Title: Metabolites of unmutagenized Chlorella cells, negative-mode LC-MS

Chlorella is a unicellular green microalga that can be grown on aquaculture wastewater, but salinity in such water limits conventional strains. The study used atmospheric and room temperature plasma (ARTP) mutagenesis to derive more salt-tolerant strains. This profile covers the unmutagenized parent strain: cell pellets were frozen, extracted in acetonitrile–methanol, and analysed by reversed-phase LC-MS in negative ion mode.

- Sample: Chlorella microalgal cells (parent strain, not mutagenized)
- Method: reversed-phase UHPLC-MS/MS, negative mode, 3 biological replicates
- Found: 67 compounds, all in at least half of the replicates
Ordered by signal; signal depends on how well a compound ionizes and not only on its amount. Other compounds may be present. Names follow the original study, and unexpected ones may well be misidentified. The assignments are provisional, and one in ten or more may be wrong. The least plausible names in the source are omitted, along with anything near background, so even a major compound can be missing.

1. LPG 16:0
2. Fructose 6-phosphate
3. LPG 18:2
4. Trehalose
5. LPC 18:3
6. LPA 18:2
7. MGMG 16:3
8. Citric acid
9. Malic acid
10. Succinic acid
11. Glutathione disulfide
12. LPC 18:2
13. UDP-galactose
14. Pyropheophorbide a
15. Uridine
16. Sedoheptulose 7-phosphate
17. Glutamic acid
18. Threonic acid
19. Glycerophosphoinositol
20. FAD
21. UDP-xylose
22. LPC 18:1
23. Inosine
24. ADP
25. Xylulose 5-phosphate
26. MGMG 18:3
27. ADP-ribose
28. N-Acetylglutamic acid
29. GDP-mannose
30. Aspartic acid
31. Xanthosine
32. FMN
33. Arginine
34. Glycerophosphoric acid
35. LPA 18:1
36. Serine
37. Arg-Leu
38. N-Acetylglucosamine 6-phosphate
39. Adenine
40. Acetyl-CoA
41. UMP
42. Threonine
43. Pro-Leu
44. Tryptophan
45. 3-Methyl-2-oxovaleric acid
46. Dehydroascorbic acid
47. Val-Leu
48. Phe-Arg
49. CDP-ethanolamine
50. 1-Deoxyxylulose 5-phosphate
51. 2-Hydroxyglutaric acid
52. Inositol
53. Thr-Arg
54. Glycerophosphoethanolamine
55. ADP-glucose
56. Ketoleucine
57. Ser-Gly
58. Thr-Ser
59. 2-Oxoglutaric acid
60. Ala-Val
61. Asn-Ala
62. Ser-Arg
63. GDP
64. Glyceric acid
65. Deoxyuridine
66. Arg-Val
67. Arg-Pro

Lysophospholipids lead the list, especially lysophosphatidylglycerols (LPG 16:0 and 18:2), alongside sugar phosphates such as fructose 6-phosphate and the disaccharide trehalose. Phosphatidylglycerol and galactolipids are major chloroplast membrane lipids, and monogalactosyl monoacylglycerols (MGMG 16:3, 18:3) and the chlorophyll breakdown product pyropheophorbide a also appear. Some lysolipids may partly reflect hydrolysis of intact membrane lipids during handling.